## Metabolites in normal right colon tissue from colorectal cancer patients (HILIC, positive ion mode)

Normal right-sided colon tissue was taken at surgery from patients with right-sided colorectal cancer, either tubular or mucinous adenocarcinoma. The tissue was extracted in aqueous methanol and polar metabolites were profiled by hydrophilic interaction chromatography coupled to high-resolution mass spectrometry in positive ion mode.

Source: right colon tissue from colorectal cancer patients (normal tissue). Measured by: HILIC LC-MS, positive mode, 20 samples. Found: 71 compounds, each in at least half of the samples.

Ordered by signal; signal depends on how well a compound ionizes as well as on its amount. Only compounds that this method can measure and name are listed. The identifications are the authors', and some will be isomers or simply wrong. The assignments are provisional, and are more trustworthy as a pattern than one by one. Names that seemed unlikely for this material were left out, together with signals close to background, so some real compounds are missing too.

Choline; Carnitine; Betaine; Creatinine; Acetylcholine; Glutamic acid; CAR 4:0;OH; N1-Acetylspermidine; Valine betaine; 1-Methylhistidine; AMP; N6,N6,N6-Trimethyllysine; N8-Acetylspermidine.
Citrulline; Threonine; Glutamine; Ala-Gln; 1-Methyladenosine; Stachydrine; N1,N8-Diacetylspermidine; 7-Methylguanine; CDP-choline; Ornithine; Glycine; Asparagine; Ile-Leu.
Ala-Arg; Kynurenine; LPC P-16:0; 4-Hydroxyproline; CAR 14:1; Hypotaurine; 3-Methylhistidine; S-Adenosylmethionine; Sphingosine; Pro-Arg; Glu-Gln; Val-Val; CAR 7:0.
LPC 14:0; Lys-Pro; Thr-Arg; beta-Asp-Leu; CAR 10:0; His-Leu; Val-His; N6-Acetyllysine; Gln-Ile; Gly-His; Carnosine; Gln-Leu; Lys-Val.
Leu-Lys; Lys-Ser; Glycerophosphoinositol; Pro-Hyp; Ala-Asn; Gln-Thr; 5-Methylcytidine; CAR 15:0; CAR 12:1; epsilon-(gamma-Glutamyl)lysine; His-Thr; Argininosuccinic acid; His-Tyr.
Glu-Thr; Leu-Trp; LPS 18:1; Benzoylcarnitine; Gln-Gln; Ile-Lys.

Choline, carnitine and betaine lead the list, followed by creatinine and acetylcholine, and a long tail of short dipeptides and acylcarnitines is present at low levels. Some entries, such as stachydrine and benzoylcarnitine, are probably of dietary or microbial origin rather than made by colon cells. Resected colon includes the gut wall and its blood, so not every metabolite comes from epithelium.